Title: FA 22:3

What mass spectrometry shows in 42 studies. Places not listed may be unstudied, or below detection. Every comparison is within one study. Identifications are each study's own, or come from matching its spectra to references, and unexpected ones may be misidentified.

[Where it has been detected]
  blood plasma (Homo sapiens) | 10 studies
  blood serum (Mus musculus) | 6 studies
  blood serum (Homo sapiens) | 5 studies
  liver (Mus musculus) | 2 studies
  HEK293 cells (Homo sapiens) | 1 study
  blood (Homo sapiens) | 1 study
  HCCLM3 cells (Homo sapiens) | 1 study
  colostrum (Homo sapiens) | 1 study
  Ramos cells (Homo sapiens) | 1 study
  breast milk (Homo sapiens) | 1 study
  esophageal squamous cell carcinoma cells (Homo sapiens) | 1 study
  pancreas (Homo sapiens) | 1 study
  ISE6 cells (Ixodes scapularis with Anaplasma phagocytophilum) | 1 study
  tear fluid (Mus musculus) | 1 study
  gastrocnemius muscle (Mus musculus) | 1 study
  blood plasma (Mus musculus) | 1 study
  lung (Mus musculus) | 1 study
  skeletal muscle (Mus musculus) | 1 study
  colon (Mus musculus) | 1 study
  embryonic stem cells (Mus musculus) | 1 study
  prostate (Mus musculus) | 1 study
  placenta (Mus musculus) | 1 study
  fetal serum (Mus musculus) | 1 study
  retina (Mus musculus) | 1 study
  heart (Mus musculus) | 1 study
  brain (Mus musculus) | 1 study
  cecal content (Rattus norvegicus) | 1 study
  blood serum (Rattus norvegicus) | 1 study
  heart (Sus scrofa) | 1 study

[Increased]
  EDTA blood plasma of adults | acute GvHD onset vs no GvHD, both after allogeneic stem cell transplant | 1.6-fold (n=12)
  EDTA blood plasma of adults | transplant recipients at acute GvHD onset vs healthy sibling donors | 1.6-fold (n=12)
  dorsolateral prostate lobes of 24-week-old FVB mice | Hi-MYC vs wild type, both on control diet | 4.9-fold (n=6)
  dorsolateral prostate lobes of 24-week-old FVB mice | Hi-MYC vs wild type, both on high-fat diet | 4.1-fold (n=6)

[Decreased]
  mid-brain segment including basal ganglia of C57BL/6 mice | postnatal day 56 vs postnatal day 21, vehicle-treated | 1.8-fold (n=6)
  human primary triple-negative breast cancer patient-derived xenograft tumour tissue | chick CAM engraftment vs ex vivo slice culture, day 7 | 1.8-fold (n=3)
  SV40 large T-immortalized mouse embryonic fibroblasts | A769662 (8 h) vs DMSO | 1.9-fold (n=3)
  SV40 large T-immortalized mouse embryonic fibroblasts | A769662 plus erastin vs erastin alone (8 h) | 2.3-fold (n=3)
  hearts of 15-week-old male FVB mice | ERRα knockout vs wild type | 1.5-fold (n=8)
  pancreatic tissue from patients with pancreatic ductal adenocarcinoma | PDAC tumor vs non-tumor pancreatic tissue | 1.5-fold (n=33)